Title: Arsenic stress and small molecules in Acidithiobacillus ferrooxidans BY-3 cells (HILIC LC-MS, negative mode)

Acidithiobacillus ferrooxidans is an iron- and sulfur-oxidising acidophile used in biohydrometallurgy, and it tolerates arsenic, which is often released from sulfide ores. Strain BY-3 was grown in 9K medium with or without arsenic and harvested in logarithmic phase. Washed cell pellets were extracted with cold organic solvent and analysed by hydrophilic interaction LC-MS in negative ion mode.

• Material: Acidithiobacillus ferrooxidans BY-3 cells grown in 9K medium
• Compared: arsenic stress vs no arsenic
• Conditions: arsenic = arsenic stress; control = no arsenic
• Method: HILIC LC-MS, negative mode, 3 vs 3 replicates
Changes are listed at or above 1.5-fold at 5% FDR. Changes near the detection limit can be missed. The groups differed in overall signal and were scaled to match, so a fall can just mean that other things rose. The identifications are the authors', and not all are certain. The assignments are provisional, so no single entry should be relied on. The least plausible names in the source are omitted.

Of 68 compounds tested, none was higher and 1 lower in “arsenic” than in “control”.

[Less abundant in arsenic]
name	fold	replicates agreeing
Glutamic acid	21×	3/3

Glutamic acid passes the test for change and is much lower in arsenic-stressed cells. Glutamate feeds glutathione synthesis and nitrogen assimilation, but a single metabolite from an untargeted survey is not enough to pin down a mechanism.